**Metabolites in colonic contents of control mice (negative ion mode)**

Colonic contents were collected from healthy control mice and analysed by untargeted liquid chromatography–mass spectrometry in negative ionization mode. These mice belong to a study of 'pre-IBD', a state between irritable bowel syndrome and inflammatory bowel disease that was modelled with a chronic high-fat diet plus antibiotics and treated with milk-derived extracellular vesicles. These animals received neither the pre-IBD induction nor the vesicles. Colonic contents mix host secretions, undigested diet and products of the gut microbiota.

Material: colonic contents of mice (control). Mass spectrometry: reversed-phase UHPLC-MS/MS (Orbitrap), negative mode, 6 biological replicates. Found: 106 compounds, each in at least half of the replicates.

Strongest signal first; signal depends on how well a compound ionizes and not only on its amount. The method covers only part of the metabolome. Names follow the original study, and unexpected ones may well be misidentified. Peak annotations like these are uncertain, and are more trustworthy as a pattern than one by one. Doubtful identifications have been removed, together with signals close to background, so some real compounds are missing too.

compound,detected in
LPE 16:0,6/6
Deoxyinosine,6/6
12alpha-Hydroxy-3-oxo-5beta-cholanoic acid,6/6
Deoxycholic acid,6/6
3-(3-Hydroxyphenyl)propanoic acid,6/6
Pantothenic acid,6/6
Arachidonic acid,6/6
Docosahexaenoic acid,6/6
LPC 16:0,6/6
LPE 18:1,6/6
LPE 18:0,6/6
LPE 18:2,6/6
3-Methyl-2-oxovaleric acid,6/6
EPA,6/6
N-Acetylglutamic acid,6/6
Ketoleucine,6/6
Glutamic acid,6/6
"9,10-DiHOME",6/6
4-Pyridoxic acid,6/6
Maltose,6/6
Malic acid,6/6
13-HODE,6/6
Kynurenic acid,6/6
Succinic acid,6/6
Xanthosine,6/6
Docosapentaenoic acid,6/6
Uridine,6/6
Uric acid,6/6
Urobilinogen,6/6
Azelaic acid,6/6
2-Oxoglutaric acid,6/6
Sebacic acid,6/6
Hypoxanthine,6/6
Suberic acid,6/6
Deoxyguanosine,6/6
Ferulic acid,6/6
Phenylalanine,6/6
Citric acid,6/6
Riboflavin,6/6
gamma-Linolenic acid,6/6
Glycerophosphoinositol,6/6
Glutaric acid,6/6
Citrulline,6/6
Glu-Ile,6/6
Tetradecanedioic acid,6/6
Gluconic acid,6/6
Nicotinic acid,6/6
LPE 20:4,6/6
Genistein,6/6
Homovanillic acid,6/6
Val-Leu,6/6
Ornithine,6/6
4-Hydroxyphenyllactic acid,6/6
gamma-Glu-Phe,6/6
gamma-Glu-Leu,6/6
Tryptophan,6/6
Dimethylglycine,6/6
Enterodiol,6/6
Val-Pro,6/6
Threonine,6/6
dTMP,6/6
Glyceric acid,6/6
Daidzein,6/6
UDP-N-acetylglucosamine,6/6
Leu-Val,6/6
Biotin,6/6
Serine,6/6
Xanthurenic acid,6/6
Leu-Thr,6/6
Aspartic acid,6/6
Glutamine,6/6
Indolelactic acid,6/6
Nonanoic acid,6/6
Gly-Leu,6/6
Leu-Leu,6/6
"3,4-Dihydroxyphenylacetic acid",6/6
Dihydrocaffeic acid,6/6
Thr-Ile,6/6
gamma-Glu-Ile,6/6
3-Hydroxyanthranilic acid,6/6
Ser-Leu,6/6
2-Hydroxybutyric acid,6/6
myo-Inositol,6/6
Gln-Val,6/6
Orotic acid,6/6
Val-Phe,6/6
dAMP,6/6
3-Hydroxybenzoic acid,6/6
Isovalerylglycine,6/6
Phenylacetic acid,6/6
Thr-Phe,6/6
Thr-Met,6/6
His-Thr,6/6
beta-Alanine,6/6
Leu-Ile,6/6
Adenine,6/6
1-Methylguanine,6/6
dCMP,6/6
AMP,6/6
Ser-Ile,6/6
UMP,6/6
dUMP,6/6
Phe-Thr,6/6
Thr-Pro,6/6
Pro-Asn,6/6
p-Cresol sulfate,5/6

Lysophosphatidylethanolamines and polyunsaturated fatty acids such as arachidonic acid and DHA rank high. So do bile acids, including deoxycholic acid, a secondary bile acid that gut bacteria make from host cholic acid. Plant compounds such as genistein, daidzein and ferulic acid, and the lignan metabolite enterodiol, most likely come from the chow and its microbial breakdown.